**PG 18:2_18:2**

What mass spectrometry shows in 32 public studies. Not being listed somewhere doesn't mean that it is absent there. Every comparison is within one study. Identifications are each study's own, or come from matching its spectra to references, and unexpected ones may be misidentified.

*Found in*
- heart (Mus musculus): 7 studies
- liver (Mus musculus): 3 studies
- seed (Camellia weiningensis): 1 study
- cultured cells (Candida albicans): 1 study
- whole adult (Drosophila melanogaster): 1 study
- jejunal contents (Gallus gallus): 1 study
- HCCLM3 cells (Homo sapiens): 1 study
- HEK293T cells (Homo sapiens): 1 study
- colorectal tumor (Homo sapiens): 1 study
- kidney (Homo sapiens): 1 study
- saliva (Homo sapiens): 1 study
- urine (Homo sapiens): 1 study
- cultured cells (Komagataella phaffii): 1 study
- gastrocnemius muscle (Mus musculus): 1 study
- skin wound (Mus musculus): 1 study
- skin (Mus musculus): 1 study
- inguinal white adipose tissue (Mus musculus): 1 study
- colon (Mus musculus): 1 study
- blood serum (Mus musculus): 1 study
- bone marrow-derived megakaryocytes (Mus musculus): 1 study
- backfat (Sus scrofa): 1 study
- blubber (Tursiops truncatus): 1 study
- cultured cells (Yarrowia lipolytica): 1 study
- pasture forage (microbial community): 1 study

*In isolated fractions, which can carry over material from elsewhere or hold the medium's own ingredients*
- flight muscle, mitochondria (Drosophila melanogaster): 1 study

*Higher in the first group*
- day 3 vs day 1 of megakaryocyte differentiation, in megakaryocytes differentiated in culture with thrombopoietin from bone marrow cells of C57BL/6J mice: 3.5× (n=3)
- day 7 vs day 1 of megakaryocyte differentiation, in megakaryocytes differentiated in culture with thrombopoietin from bone marrow cells of C57BL/6J mice: 2.6× (n=3)
- pre-IBD (high-fat diet plus antibiotics) vs healthy control, in colon tissue of mice: 1.5× (n=6)

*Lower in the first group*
- two-hit HFpEF (high-fat diet + L-NAME) vs control, in heart tissue of mice: 2.3× (n=3)